# Small molecules and lipids in mock-infected human A549 lung adenocarcinoma cells (positive-ion LC-MS)

A549 cells derive from a human lung adenocarcinoma and serve as a common model of lung epithelium in influenza studies. These mock-infected control cells were profiled by untargeted reverse-phase LC-MS in positive ion mode. This mode detects choline-containing lipids, acylcarnitines and basic metabolites well.

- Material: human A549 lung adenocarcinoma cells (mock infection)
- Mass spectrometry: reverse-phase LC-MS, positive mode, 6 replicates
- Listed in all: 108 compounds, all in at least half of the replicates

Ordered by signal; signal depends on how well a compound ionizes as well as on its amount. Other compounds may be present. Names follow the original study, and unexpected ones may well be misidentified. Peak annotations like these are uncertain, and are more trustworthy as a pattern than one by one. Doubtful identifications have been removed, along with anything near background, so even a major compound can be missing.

- SM 34:1;O2
- PC 14:0_18:1
- PC 18:1_18:1
- PC 16:0_18:2
- LPC 16:0
- LPC 18:1
- Nicotinamide
- PC 14:0_16:0
- PC O-16:0/18:1
- Arginine
- PC 16:1_16:1
- CAR 4:0
- 5'-Methylthioadenosine
- Histidine
- CAR 3:0
- CAR 5:0
- MG 16:1
- SM 18:1;O2/24:1
- PC P-18:0/18:1
- Cer 18:1;O2/16:0
- Phenylalanine
- Sphingosine
- CAR 2:0
- S-Adenosylmethionine
- LPC O-16:0
- 1-Methylnicotinamide
- Betaine
- Glutamic acid
- PC 16:0_22:6
- Pyridoxine
- Proline
- MG 18:2
- LPC P-16:0
- LPC 18:2
- SM 18:1;O2/18:0
- SM 18:1;O2/24:0
- SM 18:1;O2/18:1
- Adenosine
- PS 16:0_18:1
- LPC 14:0
- Cholesterol
- Valine
- LPE 18:1
- LPC P-18:0
- PS 18:0_18:1
- PC P-18:0/22:6
- MG 14:0
- MG 16:0
- LPC O-18:0
- NAD+
- Phosphocreatine
- Pro-Leu
- Cer 18:1;O2/14:0
- 3-Hydroxyisovalerylcarnitine
- PS 16:0_20:4
- Choline
- Cys-Gly
- DG 18:0_20:4
- LPE 16:0
- Tyrosine
- ADP
- CAR 16:0
- Glucose 6-phosphate
- ADMA
- Arg-Glu
- Arg-Ala
- CAR 18:1
- Pro-Glu
- CAR 14:0
- CAR 6:0
- Glu-Ala
- Pro-Arg
- Arg-Asp
- Val-Arg
- Val-Met
- Phe-Tyr
- CAR 12:0
- Phe-Gly
- Arg-His
- Asp-Arg
- CAR 8:0
- Tyr-Ile
- DG 16:0_16:0
- Ala-Lys
- Pro-Hyp
- Val-Val
- Thr-Arg
- Phe-Ala
- Ala-Val
- Phe-Thr
- CAR 10:0
- Asn-Lys
- 3-Hydroxybutyrylcarnitine
- CAR 18:2
- Aspartic acid
- CTP
- Glucose 1-phosphate
- GDP
- Phe-Phe
- Acetyl-CoA
- Pro-Val
- Tyr-Trp
- Val-Tyr
- Pro-Pro
- Pro-Ala
- Val-His
- Oleoyl-CoA
- Malonyl-CoA

Sphingomyelin SM 34:1 and several phosphatidylcholines lead the list, followed by lysophosphatidylcholines, nicotinamide and arginine. Short-chain acylcarnitines and ceramides are also prominent, so several steps of sphingolipid metabolism can be followed.